Title: Small polar metabolites in human saliva at rest (GC-MS)

Saliva was collected from young male wildland firefighters before a 45-minute strenuous hike with firefighting gear. Participants rinsed their mouths with water and drooled into a tube. Metabolites were extracted with methanol, derivatized by methoxyamination and trimethylsilylation, and measured by GC-MS. Oral bacteria contribute to the saliva metabolome, and GC-MS responses differ between compounds.

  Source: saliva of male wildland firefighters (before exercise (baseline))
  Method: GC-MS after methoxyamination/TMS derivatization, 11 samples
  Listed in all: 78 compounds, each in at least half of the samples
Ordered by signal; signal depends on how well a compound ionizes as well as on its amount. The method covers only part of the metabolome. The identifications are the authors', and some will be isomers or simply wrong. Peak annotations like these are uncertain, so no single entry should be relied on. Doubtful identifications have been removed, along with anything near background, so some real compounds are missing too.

1. Phosphate
2. Urea
3. 5-Aminopentanoic acid
4. Glycerol
5. Isoleucine
6. Rhamnose
7. Uric acid
8. Lactic acid
9. Galactose
10. Glycine
11. Glucose
12. Pyruvic acid
13. Ethanolamine
14. Pyroglutamic acid
15. N-Acetylneuraminic acid
16. Alanine
17. Maltose
18. Fucose
19. Carbonate
20. Proline
21. Aspartic acid
22. Ornithine
23. Leucine
24. Glutamic acid
25. Cadaverine
26. Glycolic acid
27. Caproic acid
28. 2-Hydroxybutyric acid
29. 2-Hydroxyglutaric acid
30. Glucose 6-phosphate
31. Fructose 6-phosphate
32. Tyrosine
33. Valine | detected in 9 of 11
34. Gly-Pro
35. Lysine
36. Hydrocinnamic acid
37. Phosphoethanolamine
38. Aminomalonic acid
39. Citric acid
40. 3-Phosphoglyceric acid
41. Mannitol
42. Phenylalanine
43. Ribose 5-phosphate
44. Serine
45. Quinic acid
46. Uridine
47. Cellobiose | detected in 10 of 11
48. Indole-3-acetic acid | detected in 10 of 11
49. 4-Hydroxyphenylacetic acid
50. Phenyllactic acid
51. Tryptophan
52. Creatinine
53. Pyrophosphate
54. Galactitol
55. Glycerol 3-phosphate
56. 4-Hydroxyphenyllactic acid
57. Ribose
58. Taurine | detected in 7 of 11
59. Erythritol
60. Threonine | detected in 9 of 11
61. 3-Hydroxybutyric acid
62. Threonic acid
63. Glyceric acid
64. Succinic acid
65. scyllo-Inositol
66. Dihydroxyacetone phosphate
67. Malic acid
68. 3-Aminoisobutyric acid
69. Thymine
70. Isovalerylglycine
71. Nonanoic acid
72. Xylitol
73. Maltitol | detected in 6 of 11
74. 1,3-Diaminopropane
75. Hypoxanthine | detected in 7 of 11
76. Cholesterol | detected in 8 of 11
77. Phosphoenolpyruvic acid | detected in 7 of 11
78. Gluconic acid | detected in 7 of 11

Phosphate and urea give by far the strongest signals. 5-Aminopentanoic acid and cadaverine are products of bacterial lysine breakdown, and rhamnose is a typical bacterial sugar, so these most likely reflect the oral microbiota. Sialic acid (N-acetylneuraminic acid) and fucose are also detected and are components of salivary glycoproteins.